TG 56:7

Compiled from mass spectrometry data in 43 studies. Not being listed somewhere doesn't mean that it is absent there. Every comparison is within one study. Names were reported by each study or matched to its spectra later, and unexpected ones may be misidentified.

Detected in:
* blood plasma (Homo sapiens); 6 studies
* blood serum (Homo sapiens); 4 studies
* liver (Mus musculus); 3 studies
* blood plasma (Mus musculus); 2 studies
* heart (Mus musculus); 2 studies
* whole body (Anopheles coluzzii with Plasmodium falciparum); 1 study
* young adult (Caenorhabditis elegans); 1 study
* adult (Caenorhabditis elegans); 1 study
* seed (Chenopodium album); 1 study
* seed (Chenopodium formosanum); 1 study
* seed (Chenopodium quinoa); 1 study
* cultured cells (Emiliania huxleyi); 1 study
* blood plasma (Gadus morhua); 1 study
* blood (Homo sapiens); 1 study
* Huh7 cells (Homo sapiens); 1 study
* skeletal muscle (Homo sapiens); 1 study
* heart left ventricle (Homo sapiens); 1 study
* breast cancer cell lines (Homo sapiens); 1 study
* neuroblastoma PDX-derived organoid cells (Homo sapiens); 1 study
* breast milk (Homo sapiens); 1 study
* SH-SY5Y cells (Homo sapiens); 1 study
* esophageal squamous cell carcinoma cells (Homo sapiens); 1 study
* OVCAR-8 cells (Homo sapiens); 1 study
* monocyte-derived macrophages (Homo sapiens with Mycobacterium tuberculosis); 1 study
* gastrocnemius muscle (Mus musculus); 1 study
* C2C12 cells (Mus musculus); 1 study
* brown adipose tissue (Mus musculus); 1 study
* cerebral cortex (Mus musculus); 1 study
* ovary (Mytilus edulis); 1 study
* testis (Mytilus edulis); 1 study
* liver (Rattus norvegicus); 1 study
* leaf (Solanum lycopersicum); 1 study
* ocean water column (microbial community); 1 study

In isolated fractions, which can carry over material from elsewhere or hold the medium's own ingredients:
* liver, microsomes (Gadus morhua); 1 study
* blood plasma, very-low-density lipoproteins (Homo sapiens); 1 study
* brain, synaptic junctions (Mus musculus); 1 study

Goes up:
* ob/ob vs wild type, both on high-fat diet — blood plasma of male C57BL/6J background mice — 1.6× (n=9)
* hepatocyte PGC-1α4 overexpression vs Alb-Cre control, females on MASLD diet — liver of female mice fed a high-fat, high-fructose, cholesterol-rich diet — 2.4× (n=10)
* day 7 thrombopoietin culture vs freshly isolated day 0 — megakaryocytes from bone marrow of C57BL/6J mice — 7.6× (n=3)

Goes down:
* high-fat diet vs chow, wild type — blood plasma of male C57BL/6J background mice — 1.8× (n=9)
* A769662 (8 h) vs DMSO — SV40 large T-immortalized mouse embryonic fibroblasts — 3.4× (n=3)
* A769662 plus erastin vs erastin alone (8 h) — SV40 large T-immortalized mouse embryonic fibroblasts — 2.7× (n=3)
* TOFA (8 h) vs DMSO — SV40 large T-immortalized mouse embryonic fibroblasts — 4.4× (n=3)
* TOFA plus erastin vs erastin alone (8 h) — SV40 large T-immortalized mouse embryonic fibroblasts — 4.6× (n=3)

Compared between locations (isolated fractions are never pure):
* ovary vs testis — Mytilus edulis — 2.9× higher (n=43)